== Metabolites in feces of mice with alcohol-induced liver disease (HILIC LC-MS, negative mode) ==

Feces were collected from mice given alcohol to model alcoholic liver disease. The study examines how gut bacteria, in particular enterotoxigenic Bacteroides fragilis, shape disease through microbial and host metabolism. Polar metabolites were extracted from stool and profiled by hydrophilic-interaction chromatography with negative-ion mass spectrometry.

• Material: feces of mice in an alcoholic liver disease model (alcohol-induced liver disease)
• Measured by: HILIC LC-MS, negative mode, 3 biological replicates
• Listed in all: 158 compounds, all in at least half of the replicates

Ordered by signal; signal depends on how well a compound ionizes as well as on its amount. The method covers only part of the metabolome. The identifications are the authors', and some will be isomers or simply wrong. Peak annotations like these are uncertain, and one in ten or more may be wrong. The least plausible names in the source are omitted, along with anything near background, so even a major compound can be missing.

Isodeoxycholic acid; Palmitic acid; Indoxyl sulfate; Taurodeoxycholic acid; p-Cresol sulfate; 3-Methyl-2-oxovaleric acid; 12-Ketolithocholic acid; Uracil; Lactic acid; Arachidonic acid; Allantoin; Tauro-beta-muricholic acid; beta-Muricholic acid; 3-Methyl-2-oxobutanoic acid; Deoxycholic acid; Isoleucine; Pyruvic acid; Mannitol; Valine; Phenylacetylglycine; Pentadecanoic acid; Dihomo-gamma-linolenic acid; Thymine.
Hydroxyisocaproic acid; Palmitoleic acid; Leu-Val; FA 20:2; 7-Ketodeoxycholic acid; Phenylalanine; beta-Alanine; Phenol sulfate; 2-Hydroxy-3-methylbutyric acid; Ribitol; Docosapentaenoic acid; FA 20:1; Glutamic acid; FA 22:6; Isovaleric acid; Pantothenic acid; Adenine; Isobutyric acid; Isovalerylglycine; 2-Oxobutanoic acid; N-Acetylmethionine; Leu-Leu; Nicotinic acid.
Orotic acid; Pyroglutamic acid; 2-Oxoglutaric acid; 2-Hydroxybutyric acid; Phenylpyruvic acid; Hexanoylglycine; Kynurenic acid; N-Acetylglutamic acid; Methionine; Gluconic acid; Ribose; EPA; Desaminotyrosine; Deoxyuridine; Pseudouridine; Uridine; Myristic acid; 2-Oxo-4-methylthiobutanoic acid; N-Acetylphenylalanine; Isobutyrylglycine; N-Acetylleucine; 4-Hydroxycinnamic acid; alpha-Linolenic acid.
Mevalonic acid; Taurine; Heptadecanoic acid; 4-Hydroxyphenylacetic acid; N-Acetylneuraminic acid; N-Acetylaspartic acid; Xanthurenic acid; Glyceric acid; N-Acetylmuramic acid; Dehydrolithocholic acid; 13-HODE; N-Acetylglucosamine; Hydroxyphenyllactic acid; Val-Val; Propionic acid; 4-Hydroxybenzoic acid; 7-Methylxanthine; Gly-Leu; Aspartic acid; Thymidine; Stercobilin; 2-Aminobutyric acid; Benzoic acid.
3,4-Dihydroxybutyric acid; Acetylglycine; Caproic acid; 3-Hydroxybutyric acid; Leu-Phe; Indole-3-carboxaldehyde; alpha-Tocopherol; Val-Ser; Leu-Thr; Threonic acid; gamma-Glu-Val; 3-(3-Hydroxyphenyl)propanoic acid; Thr-Leu; Urocanic acid; Pro-Leu; Pro-Ile; N-Acetylalanine; gamma-Glu-Leu; Ferulic acid; Gly-Val; Citric acid; 3-Hydroxyisovaleric acid; Azelaic acid.
Indolelactic acid; Leu-Gln; 2-Hydroxyglutaric acid; Val-Met; Lauric acid; Malic acid; Thr-Phe; Glucuronic acid; Sebacic acid; Ala-Gln; Ser-Pro; N-Acetyltyrosine; Methylsuccinic acid; LPE 18:2; Pantoic acid; Glutaric acid; Gly-Ile; gamma-Glu-Glu; Uric acid; Lys-Ile; Sucrose; Ser-Ala; Tyr-Pro.
N-Acetylvaline; Ile-Gly; LPE 16:1; gamma-Glu-Phe; Quinic acid; Fumaric acid; Gly-Gly; Suberic acid; Gly-Phe; Oxalic acid; 3-Ureidopropionic acid; Maltotriose; Met-Gly; Ala-Gly; Ala-Ala; Phosphate; Ala-Glu; Thr-Ala; Gly-Glu; Xanthosine.

Bile acids formed by gut bacteria lead the list, including isodeoxycholic, deoxycholic and 12-ketolithocholic acid, alongside the mouse-specific muricholic acids and their taurine conjugates. Indoxyl sulfate and p-cresol sulfate are host-sulfated forms of bacterial breakdown products of tryptophan and tyrosine. Branched-chain keto acids such as 3-methyl-2-oxovaleric and 3-methyl-2-oxobutanoic acid also rank high.